Metabolites in thalli of the liverwort Riccia cavernosa from biological soil crust

Riccia cavernosa is a spongy thalloid liverwort of the family Ricciaceae whose thallus contains large air chambers; it grows on wet, exposed mud and soil. Thalli were collected in southern Sweden, washed, frozen and extracted with aqueous methanol for untargeted negative-mode LC-MS with automated annotation.

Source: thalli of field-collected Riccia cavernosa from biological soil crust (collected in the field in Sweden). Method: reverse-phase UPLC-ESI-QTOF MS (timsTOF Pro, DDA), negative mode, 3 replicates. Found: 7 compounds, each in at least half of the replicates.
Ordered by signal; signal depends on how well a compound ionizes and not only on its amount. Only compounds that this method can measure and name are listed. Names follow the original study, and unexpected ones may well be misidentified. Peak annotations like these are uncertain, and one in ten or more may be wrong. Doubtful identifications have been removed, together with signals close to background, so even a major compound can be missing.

| Name | Found in |
| --- | --- |
| Isoplagiochin D | 3/3 |
| Apigenin 7-glucuronide | 3/3 |
| Malic acid | 3/3 |
| LPE 20:4 | 3/3 |
| FA 18:1 | 3/3 |
| LPE 18:0 | 2/3 |
| Riboflavin | 3/3 |

A bisbibenzyl annotated as isoplagiochin D dominates, a compound class characteristic of liverworts, though automated annotation may not resolve the exact isomer. Apigenin 7-glucuronide and malic acid are the next strongest named signals.